**Metabolites in meadow buttercup (Ranunculus acris) fine roots from a grassland biodiversity experiment**

Fine roots of meadow buttercup were dug up in soil cores at peak biomass from plots of a long-running grassland biodiversity experiment near Jena, Germany. Only roots attached to the sampled plant and thinner than 2 mm were kept, after washing in water. The roots were frozen, freeze-dried and extracted in aqueous methanol, then profiled by untargeted positive-mode liquid chromatography–mass spectrometry. Plots of different species richness are combined.

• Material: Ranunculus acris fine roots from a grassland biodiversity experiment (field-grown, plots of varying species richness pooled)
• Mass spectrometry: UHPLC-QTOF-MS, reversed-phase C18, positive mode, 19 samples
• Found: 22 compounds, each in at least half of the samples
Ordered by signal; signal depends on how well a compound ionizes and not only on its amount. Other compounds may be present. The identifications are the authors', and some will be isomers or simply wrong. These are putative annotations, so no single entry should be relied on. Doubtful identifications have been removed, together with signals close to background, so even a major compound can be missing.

rank	name
1	Glutamic acid
2	LPC 16:0
3	LPE 18:2
4	Glutamine
5	LPE 16:0
6	Tyrosine
7	4,5-Dicaffeoylquinic acid
8	Sinapic acid
9	Pantothenic acid
10	Adenine
11	13-HOTrE
12	LPE 18:3
13	LPC 18:3
14	Ferulic acid
15	Phenylacetic acid
16	Arginine
17	LPE 18:1
18	MGMG 18:2
19	Pyridoxine
20	Vanillin
21	Roseoside
22	LPE 18:0

Glutamic acid heads the list, followed by lysophospholipids and glutamine, so primary nitrogen metabolites and membrane lipid fragments dominate the named compounds. The main phenylpropanoid is a dicaffeoylquinic acid, and sinapic and ferulic acids also appear.